**Polar metabolite changes in mouse bone marrow-derived macrophages after 6 h LPS (negative mode)**

Macrophages derived from the bone marrow of male C57BL/6 mice were stimulated with 100 ng/ml lipopolysaccharide for 6 h and compared with unstimulated cells. LPS activates Toll-like receptor 4 and drives a pro-inflammatory state that rewires glycolysis and the TCA cycle. Metabolites were measured by HILIC LC-MS in negative ion mode.

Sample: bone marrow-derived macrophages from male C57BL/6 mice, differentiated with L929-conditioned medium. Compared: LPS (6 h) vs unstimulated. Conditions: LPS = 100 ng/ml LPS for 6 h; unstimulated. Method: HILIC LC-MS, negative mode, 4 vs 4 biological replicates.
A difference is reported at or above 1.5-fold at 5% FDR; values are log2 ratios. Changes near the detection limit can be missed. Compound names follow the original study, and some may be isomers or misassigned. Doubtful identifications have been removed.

Of 27 compounds compared, 10 were higher and none lower in “LPS” than in “unstimulated”.

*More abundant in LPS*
Molecule	Log2 ratio	Replicates agreeing
Fructose 1,6-bisphosphate	+2.8	4/4
Itaconic acid	+2.8	4/4
2-Oxoglutaric acid	+2.1	4/4
3-Phosphoglyceric acid	+2.1	4/4
UDP	+1.7	4/4
UDP-glucuronic acid	+1.5	4/4
Malic acid	+1.2	4/4
UDP-glucose	+1.1	4/4
Lactic acid	+0.6	4/4

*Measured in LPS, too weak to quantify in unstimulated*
Metabolite	Replicates detected
Carbamoylaspartic acid	4/4

Glycolytic intermediates rise, including fructose 1,6-bisphosphate, 3-phosphoglycerate and lactate, alongside itaconate and the TCA-cycle acids 2-oxoglutarate and malate. This fits the known metabolic reprogramming of LPS-activated macrophages. Carbamoylaspartate, an early intermediate of pyrimidine synthesis, was detected after LPS but not in unstimulated cells.